# Ursolic acid

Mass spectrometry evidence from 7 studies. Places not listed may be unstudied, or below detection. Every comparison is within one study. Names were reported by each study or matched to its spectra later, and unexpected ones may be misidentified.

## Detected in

* fruit (Fragaria x ananassa)  1 study
* feces (Homo sapiens)  1 study
* shoot (Lavandula angustifolia)  1 study
* flower bud (Malus domestica)  1 study
* leaf (Plantago lanceolata)  1 study
* root (Prunus mume with Prunus persica)  1 study
* root (Prunus mume)  1 study
* flower (Vitex negundo)  1 study
* stem (Vitex negundo)  1 study
* leaf (Vitex negundo)  1 study

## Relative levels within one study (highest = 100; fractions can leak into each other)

* Vitex negundo: flower 100, stem 76, leaf 48
* Vitex negundo: flower 100, stem 39, leaf 23

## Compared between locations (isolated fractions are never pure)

* flower vs leaf — Vitex negundo — 1.9-fold higher (n=3)
* flower vs stem — Vitex negundo — 2.5-fold higher (n=3)